Mannitol

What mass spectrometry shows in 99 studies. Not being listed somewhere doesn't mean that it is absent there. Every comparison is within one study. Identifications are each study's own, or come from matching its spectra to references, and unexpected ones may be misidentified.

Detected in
feces (Mus musculus): 11 studies
urine (Homo sapiens): 7 studies
feces (Homo sapiens): 5 studies
cecal contents (Gallus gallus): 3 studies
blood serum (Homo sapiens): 3 studies
blood plasma (Homo sapiens): 3 studies
cecal contents (Mus musculus): 3 studies
mycelium (Aspergillus fumigatus): 2 studies
saliva (Homo sapiens): 2 studies
cultured cells (Staphylococcus aureus): 2 studies
cultured cells (Alexandrium sp.): 1 study
conidia (Aspergillus nidulans): 1 study
whole organism (Bombyx mori): 1 study
rumen fluid (Bos taurus): 1 study
feces (Cervus elaphus): 1 study
mycelium (Diaporthe nobilis with Bacillus velezensis): 1 study
cultured cells (Dunaliella sp.): 1 study
cultured cells (Emiliania huxleyi): 1 study
leaf (Epimedium brevicornu): 1 study
leaf (Epimedium brevicornu with Aspergillus cristatus): 1 study
blood plasma (Equus caballus): 1 study
cultured cells (Escherichia coli): 1 study
intestinal contents (Gallus gallus): 1 study
feces (Gallus gallus): 1 study
mycelium (Glomerella cingulata): 1 study
fermented soybean (Glycine max): 1 study
tempeh (Glycine max with Rhizopus sp.): 1 study
vaginal secretion (Homo sapiens): 1 study
skeletal muscle (Homo sapiens): 1 study
leaf (Hordeum vulgare): 1 study
grain (Hordeum vulgare): 1 study
cultured cells (Mesorhizobium metallidurans): 1 study
root (Monochasma savatieri): 1 study
small intestinal content (Mus musculus): 1 study
urine (Mus musculus): 1 study
colon contents (Mus musculus): 1 study
leaf (Nicotiana tabacum): 1 study
fruit (Panax ginseng): 1 study
root (Panicum virgatum with Laccaria bicolor): 1 study
mycelium (Penicillium italicum): 1 study
root (Peucedanum praeruptorum): 1 study
stem (Peucedanum praeruptorum): 1 study
leaf (Peucedanum praeruptorum): 1 study
flower (Peucedanum praeruptorum): 1 study
fruit (Peucedanum praeruptorum): 1 study
herbal preparation (Polygala tenuifolia with Panax ginseng with Wolfiporia cocos with Acorus tatarinowii): 1 study
root (Populus tremula × Populus tremuloides): 1 study
root (Populus trichocarpa): 1 study
root (Populus x canescens): 1 study
root (Populus x canescens with Paxillus involutus): 1 study
thallus (Ramalina farinacea): 1 study
colon (Rattus norvegicus): 1 study
cecal contents (Rattus norvegicus): 1 study
urine (Rattus norvegicus): 1 study
cultured cells (Salmonella enterica): 1 study
tuber (Solanum tuberosum): 1 study
feces (Sus scrofa): 1 study
cultured cells (Tetraselmis chuii): 1 study
fruiting body (Tremella fuciformis): 1 study
grain flour (Triticum aestivum): 1 study
mycelium (Verticillium dahliae): 1 study
cultured cells (Yarrowia lipolytica): 1 study
agricultural soil (microbial community): 1 study
salt marsh sediment (microbial community): 1 study
compost (microbial community): 1 study
forest soil (microbial community): 1 study
enrichment culture (microbial community): 1 study
rhizosphere soil (microbial community with Saposhnikovia divaricata): 1 study
rhizosphere soil (microbial community with Solanum lycopersicum): 1 study
rhizosphere soil (microbial community with Solanum lycopersicum with Ralstonia solanacearum): 1 study
rhizosphere soil (microbial community): 1 study
compost (microbial community with Agaricus bisporus): 1 study
rhizosphere (microbial community with Nicotiana tabacum): 1 study
fermented soybean (microbial community with Glycine max): 1 study
fermented vegetable (microbial community with Brassica napus with Allium chrysanthum): 1 study
marine sediment pore water (microbial community): 1 study
hindgut (microbial community with Bombus terrestris): 1 study
rhizosphere soil (microbial community with Glycine max): 1 study
sediment porewater (microbial community): 1 study

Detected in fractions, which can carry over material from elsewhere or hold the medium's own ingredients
cultured cells, culture medium (Lacticaseibacillus rhamnosus): 1 study
cultured cells, culture medium (Limosilactobacillus fermentum): 1 study

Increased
4 g/L mannitol vs 4 g/L glucose as carbon source [Salmonella enterica serovar Typhimurium 14028s wild-type cells]: 46-fold (n=4)
wild vs captive red deer [feces of Gansu red deer (Cervus elaphus kansuensis)]: 28-fold (n=6)
day 5 pre-fermentation vs day 0 steamed beans [black soybeans during Sojae Semen Praeparatum fermentation]: 3.4-fold (n=3)
fermentation day 5 vs day 0 [Huang Suan fermented vegetable made from young rapeseed pods and Allium chrysanthum]: 59-fold (n=3)
fermentation day 10 vs day 0 [Huang Suan fermented vegetable made from young rapeseed pods and Allium chrysanthum]: 85-fold (n=3)
fermentation day 15 vs day 0 [Huang Suan fermented vegetable made from young rapeseed pods and Allium chrysanthum]: 74-fold (n=3)
fermentation day 20 vs day 0 [Huang Suan fermented vegetable made from young rapeseed pods and Allium chrysanthum]: 66-fold (n=3)
after vs before solid-state fermentation with Aspergillus cristatus [Epimedium brevicornu leaf material for solid-state fermentation]: 3.1-fold (n=3)
Ralstonia solanacearum inoculated vs uninoculated, both at 25 °C [rhizosphere soil of tomato (Solanum lycopersicum) plants]: 2.6-fold (n=6)
mannitol (stepwise to 300 mM, 80 h) vs water, wild type [roots of potted hybrid aspen (Populus tremula × P. tremuloides) plants]: 36-fold (n=4)
prolonged 300 mM mannitol vs water, lhy-10 RNAi line [roots of potted hybrid aspen (Populus tremula × P. tremuloides) plants]: 29-fold (n=4)
prolonged 300 mM mannitol vs water, gi-13 RNAi line [roots of potted hybrid aspen (Populus tremula × P. tremuloides) plants]: 26-fold (n=4)
prolonged 300 mM mannitol vs water, prr7-5 RNAi line [roots of potted hybrid aspen (Populus tremula × P. tremuloides) plants]: 34-fold (n=4)
lactating cows vs growing heifers, normal period [rumen fluid of lactating Holstein cows vs rumen fluid of Holstein growing heifers]: 4.2-fold (n=6)
sonication 30 min at 20 °C vs no sonication [tempe made from Glycine max soybeans fermented with a Rhizopus starter]: 2.6-fold (n=3)

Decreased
fresh PAH spike (phenanthrene, pyrene, benzo(a)pyrene; 100 d) vs unspiked soil [agricultural silty clay loam soil from a site with long-term PAH exposure, incubated 100 days in a greenhouse]: 6.5-fold (n=4)
human serum vs RPMI medium [Staphylococcus aureus strain BPH2760 cells]: 11-fold (n=6)
human serum vs RPMI medium [Staphylococcus aureus strain BPH2900 cells]: 2.9-fold (n=6)
human serum vs RPMI medium [Staphylococcus aureus strain BPH2947 cells]: 9.4-fold (n=6)
human serum vs RPMI medium [Staphylococcus aureus strain BPH2986 cells]: 2.6-fold (n=6)
bacterial colonization vs germ-free, at 9 weeks [feces of gnotobiotic C57BL/6J mice]: 2.1-fold (n=4)
bacteria plus yeast colonization vs germ-free, at 9 weeks [feces of gnotobiotic C57BL/6J mice]: 2-fold (n=4)
day 20 post-fermentation vs day 0 steamed beans [black soybeans during Sojae Semen Praeparatum fermentation]: 1.9-fold (n=3)
day 20 post-fermentation vs day 5 pre-fermentation [black soybeans during Sojae Semen Praeparatum fermentation]: 12-fold (n=3)
deoxynivalenol vs water mock at 24 h, near-isogenic line C1 [treated spikelets with rachis from flowering ears of Triticum aestivum]: 1.9-fold (n=5)
deoxynivalenol vs water mock at 96 h, near-isogenic line C1 [treated spikelets with rachis from flowering ears of Triticum aestivum]: 2.3-fold (n=5)
fruiting vs vegetative stage (stem) [stems of Peucedanum praeruptorum plants]: 4.5-fold (n=3)
late-maturing CE3027 vs early-maturing CE3130, both not grafted [tubers of greenhouse-grown diploid potato lines]: 7.9-fold (n=5)

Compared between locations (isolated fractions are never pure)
root vs leaf, vegetative stage [Peucedanum praeruptorum]: 3.7-fold higher (n=3)
stem vs leaf, vegetative stage [Peucedanum praeruptorum]: 3.8-fold higher (n=3)